# Streptococcus pneumoniae blood isolate 4559 (serotype 14): cellular metabolites in galactose versus glucose medium, GC-MS

Cells of a serotype 14 pneumococcal isolate from blood were cultured in RPMI defined medium with 0.5% galactose or 0.5% glucose, collected in mid-exponential phase, washed in cold saline and profiled by targeted GC-MS. Pneumococci lack a full TCA cycle and gain energy by fermenting sugars through glycolysis. Galactose has to be converted by the Leloir or tagatose 6-phosphate pathways before it can be fermented.

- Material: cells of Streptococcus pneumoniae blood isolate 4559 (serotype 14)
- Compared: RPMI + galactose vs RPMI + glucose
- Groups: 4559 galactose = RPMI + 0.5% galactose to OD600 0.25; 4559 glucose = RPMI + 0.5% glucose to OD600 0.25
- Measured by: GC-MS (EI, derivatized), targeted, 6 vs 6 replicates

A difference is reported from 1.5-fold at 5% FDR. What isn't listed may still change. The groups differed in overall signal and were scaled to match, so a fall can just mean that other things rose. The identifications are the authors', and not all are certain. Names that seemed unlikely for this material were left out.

Of 56 compounds tested, 5 were higher and 4 lower in “4559 galactose” than in “4559 glucose”.

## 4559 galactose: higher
- Phosphoenolpyruvic acid  6.3-fold
- Pyruvic acid  4.3-fold
- 3-Phosphoglyceric acid  3.8-fold
- 2-Phosphoglyceric acid  3.8-fold
- Sedoheptulose 7-phosphate  2.3-fold

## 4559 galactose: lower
- Methionine  4.3-fold
- Hypoxanthine  3.8-fold
- Glutamic acid  2.1-fold
- Thymidine  1.9-fold

The rises cluster in lower glycolysis: phosphoenolpyruvate, pyruvate, 3-phosphoglycerate and 2-phosphoglycerate are all higher with galactose, along with the pentose phosphate intermediate sedoheptulose 7-phosphate. Methionine, hypoxanthine, glutamate and thymidine are lower.